== Fecal metabolome of male C57BL/6J mice after cefaclor exposure versus untreated controls ==

Male C57BL/6J mice were exposed to cefaclor or left untreated, and their feces were profiled by untargeted reversed-phase LC–MS. Cefaclor is a second-generation cephalosporin that blocks bacterial cell-wall synthesis and can disturb the gut microbiota. Gut bacteria deconjugate and transform bile acids and break down dietary protein, so these processes are sensitive to antibiotic treatment.

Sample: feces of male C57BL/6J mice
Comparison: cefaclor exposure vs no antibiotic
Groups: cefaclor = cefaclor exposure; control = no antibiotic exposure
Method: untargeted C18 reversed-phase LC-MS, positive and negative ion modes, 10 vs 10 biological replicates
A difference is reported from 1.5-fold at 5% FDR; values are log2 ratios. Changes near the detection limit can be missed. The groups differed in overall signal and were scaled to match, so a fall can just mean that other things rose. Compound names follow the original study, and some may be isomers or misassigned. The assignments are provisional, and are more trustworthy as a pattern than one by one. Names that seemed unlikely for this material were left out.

Of 269 compounds tested, 20 were higher and 58 lower in “cefaclor” than in “control”.

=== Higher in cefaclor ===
name,log2 ratio,consistent replicates
Taurocholic acid,+2.3,10/10
Taurodeoxycholic acid,+2.2,10/10
Uridine,+1.7,9/10
CAR 16:0,+1.6,9/10
Guanosine,+1.4,9/10
CAR 18:0,+1.2,9/10
CAR 18:1,+1.2,9/10
FA 22:5,+1.0,10/10
5'-Methylthioadenosine,+0.9,10/10
Thymidine,+0.9,10/10
Hyocholic acid,+0.8,10/10
Maltose,+0.8,10/10
FA 18:1,+0.7,10/10
FA 22:4,+0.7,10/10
Dihomo-gamma-linolenic acid,+0.7,9/10
Tryptophan,+0.7,10/10
Deoxyuridine,+0.6,10/10
FA 22:6,+0.6,9/10
Stachydrine,+0.6,10/10
Methionine sulfoxide,+0.6,10/10

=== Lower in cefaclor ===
name,log2 ratio,consistent replicates
Ser-Met,-3.5,10/10
2-Hydroxyisocaproic acid,-3.1,10/10
Thr-Met,-3.0,10/10
2-Hydroxy-3-methylbutyric acid,-2.6,10/10
Met-Pro,-2.4,10/10
Malic acid,-1.8,10/10
Met-Leu,-1.6,9/10
Phe-Arg,-1.5,10/10
Glycerophosphoinositol,-1.5,9/10
His-Phe,-1.5,10/10
Lys-Ser,-1.5,9/10
Orotic acid,-1.4,10/10
Ile-Arg,-1.4,10/10
LPG 18:1,-1.4,10/10
N-Acetylaspartic acid,-1.4,10/10
Val-Met,-1.3,9/10
Thr-Pro,-1.2,10/10
Val-Pro,-1.2,10/10
Leu-Ala,-1.2,9/10
Phe-Phe,-1.1,10/10
Met-Phe,-1.1,9/10
Ile-Trp,-1.0,10/10
Leu-Glu,-0.9,9/10
Phe-Pro,-0.9,10/10
Val-Tyr,-0.9,9/10
Lys-Val,-0.9,8/10
Ala-Val,-0.9,9/10
His-Pro,-0.9,9/10
Succinic acid,-0.9,8/10
His-Leu,-0.9,10/10
Thr-Val,-0.9,9/10
Carnosine,-0.8,9/10
Thr-Leu,-0.8,9/10
Ile-Gln,-0.8,9/10
Ser-Phe,-0.8,9/10
Glu-Pro,-0.8,10/10
Ile-Ile,-0.8,9/10
gamma-Glu-Ala,-0.8,9/10
Phe-Val,-0.8,9/10
Leu-Phe,-0.7,9/10
MG 16:0,-0.7,9/10
Thr-Tyr,-0.7,10/10
LPC 15:0,-0.7,10/10
Ile-Pro,-0.7,9/10
Glu-Val,-0.7,9/10
Val-Val,-0.7,9/10
N6-Acetyllysine,-0.7,9/10
Tyr-Ile,-0.7,9/10
Val-His,-0.7,9/10
Ala-Ala,-0.7,8/10
2-Hydroxyglutaric acid,-0.7,8/10
Gly-Met,-0.7,9/10
Ile-Gly,-0.6,9/10
Lys-Pro,-0.6,9/10
Tyr-Gln,-0.6,8/10
Tyr-Phe,-0.6,8/10
Nicotinic acid,-0.6,9/10
Gly-Pro,-0.6,10/10

Taurocholic acid and taurodeoxycholic acid rise by roughly fivefold. This fits the reduced bacterial deconjugation of bile acids expected when the microbiota is depleted. Many dipeptides and the bacterial metabolites 2-hydroxyisocaproic and 2-hydroxy-3-methylbutyric acid decrease, while several long-chain acylcarnitines and free fatty acids increase modestly.